Title: White versus full red FaCMT3 mutant strawberry fruit, negative-ion LC-MS metabolites

Fruit of FaCMT3 mutant lines of cultivated strawberry 'Benihoppe' was compared at the white, unripe stage and the full red, ripe stage. FaCMT3 is a chromomethylase that maintains CHG DNA methylation. Strawberry ripening involves a switch from flavan-3-ol and tannin synthesis towards anthocyanins and phenylpropanoid esters. Metabolites were profiled by reverse-phase UPLC-QTOF MS in negative-ion mode.

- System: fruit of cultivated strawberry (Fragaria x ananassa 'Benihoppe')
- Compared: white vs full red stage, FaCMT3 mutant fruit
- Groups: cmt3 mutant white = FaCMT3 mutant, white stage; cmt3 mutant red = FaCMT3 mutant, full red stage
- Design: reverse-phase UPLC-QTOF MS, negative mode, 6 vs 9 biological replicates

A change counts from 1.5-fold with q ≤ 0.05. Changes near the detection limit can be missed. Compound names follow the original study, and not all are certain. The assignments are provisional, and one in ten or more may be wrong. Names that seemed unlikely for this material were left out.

Of 67 compounds tested, 12 were higher and 15 lower in “cmt3 mutant white” than in “cmt3 mutant red”.

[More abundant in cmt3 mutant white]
Catechin: 22×, 6/6 agree; Isoquercitrin: 9.2×, 6/6 agree; Caffeoylquinic acid: 8.7×, 6/6 agree; Epicatechin: 8.6×, 6/6 agree; Ellagic acid: 8.4×, 6/6 agree; Quercetin 3-O-glucuronide: 7.5×, 6/6 agree; Phenylalanine: 3.2×, 6/6 agree; Pantothenic acid: 3×, 6/6 agree; Tiliroside: 2.8×, 6/6 agree; Quinic acid: 2.7×, 6/6 agree; Asparagine: 1.9×, 6/6 agree; Gluconic acid: 1.6×, 6/6 agree.

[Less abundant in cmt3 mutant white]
Afzelechin: 54×, 6/6 agree; Coumaric acid 4-O-glucoside: 25×, 6/6 agree; Caffeic acid: 6.4×, 6/6 agree; 1-O-Cinnamoyl-beta-D-glucose: 5.1×, 6/6 agree; Kaempferol: 4.7×, 6/6 agree; LPC 18:1: 4.3×, 6/6 agree; Serine: 3.8×, 6/6 agree; Abscisic acid: 3.4×, 6/6 agree; 9-HODE: 3.3×, 6/6 agree; Kaempferol 3-O-rutinoside: 2.4×, 6/6 agree; LPC 18:2: 2.4×, 6/6 agree; LPC 16:0: 2×, 6/6 agree; LPE 18:1: 1.8×, 6/6 agree; Glucose: 1.6×, 6/6 agree; LPE 18:2: 1.5×, 6/6 agree.

White fruit is richer in catechin, epicatechin, ellagic acid, quercetin glycosides and caffeoylquinic acid. Red fruit has more afzelechin, p-coumaric acid glucoside, cinnamoyl glucose ester, kaempferol and abscisic acid, a hormone that promotes strawberry ripening. Only mutant fruit is compared here, and the white and red groups draw on partly different mutant lines.